**Small molecules in untreated Penicillium italicum mycelium grown in potato dextrose broth**

Penicillium italicum is the blue mould that causes postharvest rot of citrus fruit. This page profiles metabolites extracted from untreated mycelium grown in liquid potato dextrose medium, measured by untargeted reverse-phase liquid chromatography–mass spectrometry. These samples served as the controls for a study of a light-activated chitosan, titanium dioxide and silver film solution intended as an antifungal treatment.

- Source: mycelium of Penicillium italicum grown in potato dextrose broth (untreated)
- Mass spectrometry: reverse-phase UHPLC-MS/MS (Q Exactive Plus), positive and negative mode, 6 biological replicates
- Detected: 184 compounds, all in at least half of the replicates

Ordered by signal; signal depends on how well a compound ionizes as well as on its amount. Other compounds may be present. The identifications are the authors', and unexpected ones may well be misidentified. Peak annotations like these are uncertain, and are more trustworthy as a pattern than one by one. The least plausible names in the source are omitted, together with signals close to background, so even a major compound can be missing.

rank,molecule,seen in
1,Betaine,6/6
2,Citric acid,6/6
3,Glycerophosphocholine,6/6
4,Choline,6/6
5,Glutamic acid,6/6
6,Alanine,6/6
7,Malic acid,6/6
8,Glutathione disulfide,6/6
9,Mannitol,6/6
10,GABA,6/6
11,Leucine,6/6
12,Succinic acid,6/6
13,Glutathione,6/6
14,Adenosine,6/6
15,Phosphate,6/6
16,Arginine,6/6
17,Phenylalanine,6/6
18,Phosphocholine,6/6
19,Nicotinic acid,6/6
20,Glutamine,6/6
21,Glycerophosphoglycerol,6/6
22,Saccharopine,6/6
23,Tyrosine,6/6
24,Tryptophan,6/6
25,Aspartic acid,6/6
26,Glycerophosphoethanolamine,6/6
27,Ornithine,6/6
28,Fumaric acid,6/6
29,Glycerol 3-phosphate,6/6
30,Gluconic acid,6/6
31,LPE 18:2,6/6
32,LPC 18:2,6/6
33,cis-Aconitic acid,6/6
34,Glycerophosphoinositol,6/6
35,Threonine,6/6
36,PC 16:0_18:1,6/6
37,2-Aminoadipic acid,6/6
38,Isocitric acid,6/6
39,Spermidine,6/6
40,3-Phosphoglyceric acid,6/6
41,Histidine,6/6
42,LPE 18:1,6/6
43,Argininosuccinic acid,6/6
44,Gly-Ile,6/6
45,Adenine,6/6
46,Hypoxanthine,6/6
47,Uracil,6/6
48,myo-Inositol,6/6
49,Pro-Gln,6/6
50,Methionine,6/6
51,Citrulline,6/6
52,LPE 16:0,6/6
53,2-Isopropylmalic acid,6/6
54,GMP,6/6
55,Pipecolic acid,6/6
56,ADP,6/6
57,Ribose 5-phosphate,6/6
58,Uric acid,6/6
59,PC 16:0_18:2,6/6
60,6-Phosphogluconic acid,6/6
61,Pro-Ala,6/6
62,N6-Acetyllysine,6/6
63,Phytosphingosine,6/6
64,Uridine,6/6
65,Carnitine,6/6
66,LPC 18:1,6/6
67,Pantothenic acid,6/6
68,CAR 2:0,6/6
69,Serine,6/6
70,Gly-Pro,6/6
71,Xanthine,6/6
72,gamma-Glu-Gln,6/6
73,UDP-N-acetylglucosamine,6/6
74,UDP,6/6
75,Guanosine,6/6
76,Gly-Val,6/6
77,Gly-Leu,6/6
78,Phenyllactic acid,6/6
79,Cystathionine,6/6
80,Dihydroxyacetone phosphate,6/6
81,Arabitol,6/6
82,Phosphoenolpyruvic acid,6/6
83,LPC 16:1,6/6
84,Pro-Val,6/6
85,Sedoheptulose 7-phosphate,6/6
86,CDP-choline,6/6
87,Putrescine,6/6
88,CDP,6/6
89,Arg-Ile,6/6
90,2-Hydroxybutyric acid,6/6
91,LPC 16:0,6/6
92,2-Methylcitric acid,6/6
93,NMN,6/6
94,Gly-Phe,6/6
95,5'-Methylthioadenosine,6/6
96,Leu-Gly,6/6
97,UDP-N-acetylgalactosamine,6/6
98,FMN,6/6
99,Tyr-Pro,6/6
100,S-Adenosylmethionine,6/6
101,Asp-Leu,6/6
102,CDP-ethanolamine,6/6
103,Sphinganine,6/6
104,Xanthosine 5'-monophosphate,6/6
105,Methionine sulfoxide,6/6
106,gamma-Glu-Arg,6/6
107,PC 18:1_18:2,6/6
108,gamma-Glu-Gly,6/6
109,NAD+,6/6
110,NADP+,6/6
111,Glucosamine 6-phosphate,6/6
112,Orotic acid,6/6
113,Glu-Leu,6/6
114,CMP,6/6
115,Asparagine,6/6
116,S-Adenosylhomocysteine,6/6
117,N-Acetylalanine,6/6
118,Arabinose,6/6
119,Ile-Leu,6/6
120,Mannose 6-phosphate,6/6
121,2-Oxoglutaric acid,6/6
122,Biotin,6/6
123,Val-Ile,6/6
124,Leu-Val,6/6
125,Kynurenine,6/6
126,N-Acetylornithine,6/6
127,IMP,6/6
128,Val-Val,6/6
129,Gly-Tyr,6/6
130,Leu-Thr,6/6
131,Val-Tyr,6/6
132,"Fructose 1,6-bisphosphate",6/6
133,Glyceric acid,6/6
134,Inosine,6/6
135,PI 16:0_18:2,6/6
136,gamma-Glu-Ile,6/6
137,PE 16:0_18:1,6/6
138,ADP-ribose,6/6
139,Ser-Ala,6/6
140,Riboflavin,6/6
141,Asp-Phe,6/6
142,Thymidine,6/6
143,PE 18:1_18:1,6/6
144,Arg-Phe,6/6
145,Glucosamine,6/6
146,PE 16:0_18:2,6/6
147,Leu-Gln,6/6
148,Leu-Phe,6/6
149,PE 18:1_18:2,6/6
150,Thr-Phe,6/6
151,Phe-Gln,6/6
152,UMP,6/6
153,Pro-Phe,6/6
154,PE 18:2_18:2,6/6
155,Ser-Val,6/6
156,gamma-Glu-Phe,6/6
157,Ile-Ser,6/6
158,Val-Phe,6/6
159,Anthranilic acid,6/6
160,Gln-Leu,6/6
161,gamma-Glu-Tyr,6/6
162,Glu-Phe,6/6
163,Asn-Phe,6/6
164,Glucose 6-phosphate,6/6
165,Allantoin,6/6
166,Leu-Tyr,6/6
167,Val-Met,6/6
168,Ile-Asp,6/6
169,Xanthosine,6/6
170,Deoxyadenosine,6/6
171,Glu-Tyr,6/6
172,FAD,6/6
173,Ile-Trp,6/6
174,Ile-Phe,6/6
175,Gln-Phe,6/6
176,Trp-Gly,6/6
177,Ile-Met,6/6
178,Ile-Ala,6/6
179,Met-Leu,6/6
180,Val-Trp,6/6
181,Guanine,5/6
182,Leu-Trp,6/6
183,Phe-Phe,6/6
184,Tyr-Phe,4/6

The most intense signals are osmolytes and central metabolites: betaine, glycerophosphocholine, choline and mannitol, a typical fungal polyol, alongside citric and malic acids and glutamate. Both oxidized and reduced glutathione are prominent. Many short peptides appear further down, probably from protein turnover or peptides taken up from the medium.